== Violaxanthin ==

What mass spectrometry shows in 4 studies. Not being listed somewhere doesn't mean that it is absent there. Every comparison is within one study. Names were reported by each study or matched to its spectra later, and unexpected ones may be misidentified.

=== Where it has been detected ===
- berry (Vitis vinifera): 2 studies
- cultured cells (Chaetoceros tenuissimus): 1 study
- ovary (Solanum lycopersicum): 1 study

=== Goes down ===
- berries of field-grown Vitis vinifera cv. Tocai Friulano grapevines; water deficit vs irrigated control, at 68 days after anthesis: 2.3-fold (n=4)
- berries of field-grown Vitis vinifera cv. Tocai Friulano grapevines; water deficit vs irrigated control, at harvest (93 days after anthesis): 1.7-fold (n=4)
- whole berries of field-grown Vitis vinifera cv. Merlot; harvest (E-L 38) vs early green berry (E-L 31), well-watered: 2.7-fold (n=8)
- ovaries of Solanum lycopersicum cv. Micro-Tom plants; pollinated vs unpollinated, 2 days after anthesis, wild type: 1.5-fold (n=6)
- ovaries of Solanum lycopersicum cv. Micro-Tom plants; pollinated vs unpollinated, 4 days after anthesis, wild type: 1.7-fold (n=6)
- ovaries of Solanum lycopersicum cv. Micro-Tom plants; procera mutant vs wild type, unpollinated, 4 days after anthesis: 2-fold (n=6)